Metabolite changes in human cord blood-derived erythroblasts treated with the AHCY inhibitor DZNep

Erythroblasts differentiated in culture from human cord blood CD34+ cells were treated with 0.2 µM 3-deazaneplanocin A (DZNep) or DMSO vehicle from day 7 to day 11 of differentiation. DZNep inhibits adenosylhomocysteinase (AHCY), the enzyme that clears S-adenosylhomocysteine, a feedback inhibitor of methyltransferases; blocking it lowers cellular methylation capacity. Although DZNep is often described as an EZH2 (H3K27me3) inhibitor, in this study it reduced several histone methylation marks, and loss of H3K4me3 rather than H3K27me3 was linked to the change in cell fate. In this system the treatment impairs erythroid differentiation and pushes cells toward progenitor-like and other non-erythroid states.

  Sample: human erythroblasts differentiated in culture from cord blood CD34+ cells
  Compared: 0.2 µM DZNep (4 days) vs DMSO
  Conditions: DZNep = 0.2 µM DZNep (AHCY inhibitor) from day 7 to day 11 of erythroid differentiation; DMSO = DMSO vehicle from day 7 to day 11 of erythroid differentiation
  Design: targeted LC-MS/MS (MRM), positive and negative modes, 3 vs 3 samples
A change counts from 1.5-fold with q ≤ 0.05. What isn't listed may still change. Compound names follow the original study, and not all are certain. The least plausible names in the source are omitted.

Of 55 compounds compared, 17 were higher and 12 lower in “DZNep” than in “DMSO”.

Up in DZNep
Methionine sulfoxide: 4.8x; 2-Methylguanosine: 4.2x; N6-Acetyllysine: 4.1x; LPC 18:0: 3.9x; Uracil: 3.2x; Guanosine: 3.1x; Gly-Pro: 2.8x; Pseudouridine: 2.5x; Ethanolamine: 2.4x; Uridine: 2.2x; Glucose 6-phosphate: 2.2x; Thiamine: 2.2x; S-Adenosylmethionine: 1.8x; dCMP: 1.8x; Cystine: 1.7x; Cytidine: 1.6x; Serine: 1.6x.

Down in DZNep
AMP: 8.4x; Glycerophosphocholine: 5.2x; 2,3-Bisphosphoglyceric acid: 3.2x; Glutathione disulfide: 2.7x; UMP: 2.6x; Citric acid: 2.4x; IMP: 2.2x; Creatine: 2x; CMP: 1.9x; Dihydroxyacetone phosphate: 1.6x; Glycerol 3-phosphate: 1.5x; ATP: 1.5x.

S-Adenosylmethionine rises, consistent with a block in the methionine cycle. Several nucleosides (guanosine, uridine, cytidine, pseudouridine, 2-methylguanosine) go up, while the ribonucleotides AMP, UMP, IMP, CMP and ATP fall, and the erythroid metabolite 2,3-bisphosphoglyceric acid drops. Because the drug shifts the culture away from erythroid cells, part of the change reflects altered cell composition rather than direct metabolic effects.